== PA 38:6 ==

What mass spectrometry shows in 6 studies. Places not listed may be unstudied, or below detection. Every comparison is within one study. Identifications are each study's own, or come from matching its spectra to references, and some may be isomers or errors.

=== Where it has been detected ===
- liver (Mus musculus); 1 study
- gastrocnemius muscle (Mus musculus); 1 study
- heart (Mus musculus); 1 study
- inner ear (Mus musculus); 1 study
- brown adipose tissue (Mus musculus); 1 study
- cerebral cortex (Mus musculus); 1 study

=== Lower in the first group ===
- nicotinamide riboside chow (8 weeks) vs control chow, Taz knockout — heart of mice — 1.6-fold (n=6)